## TG 56:12

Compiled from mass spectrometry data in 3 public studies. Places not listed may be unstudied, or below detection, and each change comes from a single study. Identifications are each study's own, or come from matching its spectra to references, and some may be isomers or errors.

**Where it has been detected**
cultured cells (Chaetoceros tenuissimus)	1 study
ovary (Mytilus edulis)	1 study
testis (Mytilus edulis)	1 study
ocean water column (microbial community)	1 study

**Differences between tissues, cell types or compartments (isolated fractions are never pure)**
ovary vs testis [Mytilus edulis]: 6.9× higher (n=43)